Title: Ile-Val

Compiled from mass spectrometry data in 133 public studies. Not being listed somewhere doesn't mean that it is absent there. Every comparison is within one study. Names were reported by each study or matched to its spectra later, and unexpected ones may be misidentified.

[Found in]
feces (Mus musculus); 17 studies
feces (Homo sapiens); 14 studies
colon contents (Mus musculus); 5 studies
liver (Mus musculus); 4 studies
cecal contents (Mus musculus); 4 studies
saliva (Homo sapiens); 3 studies
blood serum (Mus musculus); 3 studies
leaf (Arabidopsis thaliana); 2 studies
rumen fluid (Bos taurus); 2 studies
rumen fluid (Capra hircus); 2 studies
cecal contents (Gallus gallus); 2 studies
cultured cells (Klebsiella pneumoniae); 2 studies
mycelium (Verticillium dahliae); 2 studies
intestinal contents (Acrossocheilus fasciatus); 1 study
cultured cells (Alexandrium pacificum); 1 study
feces (Andrias davidianus); 1 study
hindgut (Apis mellifera); 1 study
abdomen (Apis mellifera); 1 study
liver (Aquarana catesbeiana); 1 study
leaf (Arabidopsis thaliana with Botrytis cinerea); 1 study
leaf (Arabidopsis thaliana with Pseudomonas syringae); 1 study
fruiting body (Auricularia heimuer); 1 study
cultured cells (Bacillus siamensis); 1 study
rectal contents (Bos taurus); 1 study
blood serum (Bos taurus); 1 study
feces (Bos taurus); 1 study
tea infusion (Camellia sinensis); 1 study
seed (Chenopodium album); 1 study
seed (Chenopodium formosanum); 1 study
seed (Chenopodium quinoa); 1 study
pistil (Clematis); 1 study
mycelium (Diaporthe nobilis with Bacillus velezensis); 1 study
gut (Eisenia fetida); 1 study
hepatopancreas (Eriocheir sinensis); 1 study
jejunal contents (Gallus gallus); 1 study
tuber (Gastrodia elata with Heyndrickxia coagulans); 1 study
leaf (Glycine max); 1 study
root (Glycine max); 1 study
seed (Glycine max); 1 study
stem (Glycine max); 1 study
cultured cells (Hannaella zeae); 1 study
cultured cells (Helicobacter pylori); 1 study
blood serum (Homo sapiens); 1 study
diabetic foot ulcer (Homo sapiens with Staphylococcus aureus); 1 study
blood plasma (Homo sapiens); 1 study
skin fibroblasts (Homo sapiens); 1 study
tear fluid (Homo sapiens); 1 study
oropharynx (Homo sapiens); 1 study
cultured cells (Komagataella phaffii); 1 study
intestinal contents (Micropterus salmoides); 1 study
feces (Mus musculus with Romboutsia ilealis); 1 study
tumor-associated macrophages (Mus musculus); 1 study
heart left ventricle (Mus musculus); 1 study
skeletal muscle (Mus musculus); 1 study
CD4+ T cells (Mus musculus); 1 study
colon (Mus musculus); 1 study
subcutaneous adipose tissue (Mus musculus); 1 study
gut contents (Mus musculus); 1 study
cultured cells (Nostoc sp.); 1 study
longissimus dorsi muscle (Oryctolagus cuniculus); 1 study
rumen fluid (Ovis aries); 1 study
blood serum (Ovis aries); 1 study
longissimus dorsi muscle (Ovis aries); 1 study
leaf (Populus deltoides); 1 study
phloem (Populus deltoides); 1 study
cultured cells (Proteus mirabilis); 1 study
cultured cells (Pseudomonas aeruginosa); 1 study
cecal contents (Rattus norvegicus); 1 study
feces (Rattus norvegicus); 1 study
blood serum (Rattus norvegicus); 1 study
feces (Rhinolophus ferrumequinum); 1 study
shoot (Secale cereale); 1 study
liver (Silurus meridionalis); 1 study
intestinal contents (Siniperca chuatsi); 1 study
cultured cells (Staphylococcus aureus); 1 study
blood plasma (Sus scrofa); 1 study
colon contents (Sus scrofa); 1 study
cane (Vitis vinifera); 1 study
soil (microbial community with Glycine max); 1 study
rhizosphere soil (microbial community with Zea mays); 1 study
fermented vegetable (microbial community with Brassica napus with Allium chrysanthum); 1 study
stinky tofu brine (microbial community with Glycine max); 1 study

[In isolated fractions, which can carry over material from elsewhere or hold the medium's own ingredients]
cultured cells, culture medium (Akkermansia muciniphila); 1 study
root exudate, root exudates (Arabidopsis thaliana); 1 study
cell suspension culture, soluble fraction (Arabidopsis thaliana); 1 study
flower, culture medium (Dendrobium officinale); 1 study
cultured cells, culture medium (Enterococcus faecium); 1 study
gastric cancer organoids, culture medium (Homo sapiens); 1 study
Caco-2 cells, culture medium (Homo sapiens); 1 study
leaf apoplast, apoplastic fluid (Lactuca sativa with Escherichia coli); 1 study
cultured cells, culture medium (Limosilactobacillus fermentum); 1 study
cultured cells, culture medium (Myxococcus xanthus); 1 study
cultured cells, culture medium (Pseudarthrobacter oxydans); 1 study
cultured cells, culture medium (Rhizopus microsporus); 1 study
cultured cells, culture medium (Saccharomyces cerevisiae); 1 study

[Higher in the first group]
cecal contents of male C57BL/6J mice | high-fat diet vs normal chow, both under normal light/dark cycle | 1.9-fold (n=6)
caecal contents of juvenile BALB/c mice | LPS+OVA airway inflammation vs PBS control, females | 2.8-fold (n=5)
feces of male C57BL/6J mice | royal jelly vs no supplement, both on ethanol diet | 2.5-fold (n=6)
Huang Suan fermented vegetable made from young rapeseed pods and Allium chrysanthum | fermentation day 5 vs day 0 | 2.7-fold (n=3)
Huang Suan fermented vegetable made from young rapeseed pods and Allium chrysanthum | fermentation day 10 vs day 0 | 3.4-fold (n=3)
Huang Suan fermented vegetable made from young rapeseed pods and Allium chrysanthum | fermentation day 15 vs day 0 | 3.2-fold (n=3)
Huang Suan fermented vegetable made from young rapeseed pods and Allium chrysanthum | fermentation day 20 vs day 0 | 3.2-fold (n=3)
left ventricular myocardium of male C57BL/6J mice | myocardial ischemia-reperfusion (infarct border zone) vs sham | 2.2-fold (n=8)
liver of C57BL/6J mice | Ace2 knockout vs wild type | 1.7-fold (n=5)
Changsha stinky tofu fermentation brine | 45 days vs 0 days of fermentation | 6.6-fold (n=6)
Changsha stinky tofu fermentation brine | 60 days vs 0 days of fermentation | 4.1-fold (n=6)
xylem sap of greenhouse-grown Populus × canescens clone INRA 717-1B4 plants | 0.4 mM vs 2.0 mM ammonium | 2-fold (n=6)
xylem sap of greenhouse-grown Populus × canescens clone INRA 717-1B4 plants | 8.0 mM vs 2.0 mM ammonium | 2.4-fold (n=6)

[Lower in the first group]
conditioned MRS culture medium of Limosilactobacillus fermentum strain M5e grown anaerobically | 6400 µmol/L uric acid (48 h) vs plain MRS medium | 5.2-fold (n=3)
LB broth culture supernatant for Sphingomonas paucimobilis | Sphingomonas paucimobilis-conditioned vs uninoculated LB medium | 9-fold (n=3)
stool of human infants vs stool of postpartum mothers | infants vs their mothers, 3 months postpartum | 5.1-fold (n=41)
human stool | post-cholecystectomy diarrhea vs healthy | 3.3-fold (n=17)
xylem sap of greenhouse-grown Populus × canescens clone INRA 717-1B4 plants | nitrate vs ammonium, both at 8.0 mM | 3.4-fold (n=6)